# N-Arachidonoyl taurine

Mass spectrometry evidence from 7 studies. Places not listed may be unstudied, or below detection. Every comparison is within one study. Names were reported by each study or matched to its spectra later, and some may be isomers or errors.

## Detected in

  liver (Mus musculus) [2 studies]
  brain (Mus musculus) [2 studies]
  glioblastoma xenograft (Homo sapiens with Mus musculus) [1 study]
  prostate (Mus musculus) [1 study]
  placenta (Mus musculus) [1 study]
  cerebral cortex (Mus musculus) [1 study]
  striatum (Mus musculus) [1 study]